Metabolites detected by GC-MS in sea urchin (Strongylocentrotus purpuratus) 16-cell embryos and isolated micromeres

At the 16-cell stage the sea urchin embryo forms four small vegetal cells, the micromeres. They act as an organizer, sending inductive signals such as Wnt that pattern the germ layers of neighbouring cells. Whole 16-cell embryos, some exposed to inhibitors such as 2-deoxyglucose (a glucose analogue that blocks glycolysis) or cerulenin (an inhibitor of fatty acid synthesis), and separated micromere and non-micromere blastomeres were profiled by gas chromatography-mass spectrometry after derivatization. The list combines every compound reported across these samples.

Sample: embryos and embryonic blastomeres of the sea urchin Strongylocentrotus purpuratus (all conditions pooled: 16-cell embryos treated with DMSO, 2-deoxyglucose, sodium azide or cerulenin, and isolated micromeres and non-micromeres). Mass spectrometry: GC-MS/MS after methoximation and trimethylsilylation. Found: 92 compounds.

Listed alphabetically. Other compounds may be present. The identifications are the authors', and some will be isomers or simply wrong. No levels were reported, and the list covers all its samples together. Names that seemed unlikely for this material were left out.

• 2-Oxoglutaric acid
• 2-Phosphoglyceric acid
• 3-Phosphoglyceric acid
• 5'-Methylthioadenosine
• Aconitic acid
• Adenine
• Adenosine
• Alanine
• AMP
• Arachidonic acid
• Arginine
• Asparagine
• Aspartic acid
• beta-Alanine
• Cholesterol
• Citric acid
• Cysteine
• Cytidine
• Dihydroxyacetone phosphate
• Docosahexaenoic acid
• Docosapentaenoic acid
• EPA
• Ethanolamine
• Fructose
• Fructose 6-phosphate
• Fumaric acid
• GABA
• Glucose
• Glutamic acid
• Glutamine
• Glyceraldehyde 3-phosphate
• Glyceric acid
• Glycerol
• Glycerol 3-phosphate
• Glycine
• Guanine
• Guanosine
• Heptadecanoic acid
• Hypotaurine
• Hypoxanthine
• IMP
• Inosine
• Inositol
• Isocitric acid
• Isoleucine
• Lactic acid
• Lauric acid
• Leucine
• Linoleic acid
• Lysine
• Malic acid
• Mannose
• Mannose 6-phosphate
• Methionine
• Myristic acid
• Nicotinamide
• Nicotinic acid
• Oleic acid
• Ornithine
• Orotic acid
• Palmitic acid
• Palmitoleic acid
• Pantothenic acid
• Phenylalanine
• Phosphate
• Phosphoenolpyruvic acid
• Phosphoethanolamine
• Proline
• Putrescine
• Pyroglutamic acid
• Pyruvic acid
• Ribose
• Ribose 5-phosphate
• Ribulose
• Sedoheptulose 7-phosphate
• Serine
• Spermidine
• Stearic acid
• Succinic acid
• Taurine
• Threonine
• Thymidine
• Thymine
• Tryptophan
• Tyrosine
• UMP
• Uracil
• Urea
• Uric acid
• Uridine
• Valine
• Xanthine

The compounds include central carbon metabolites (glycolytic and pentose phosphate intermediates and tricarboxylic acid cycle acids) as well as amino acids and purine and pyrimidine nucleosides and bases. Alongside saturated fatty acids, the long-chain polyunsaturated arachidonic acid, EPA, docosapentaenoic acid and docosahexaenoic acid were detected, as were taurine and hypotaurine. Because the list pools all conditions and cell fractions, it does not show which compounds occur in any one sample.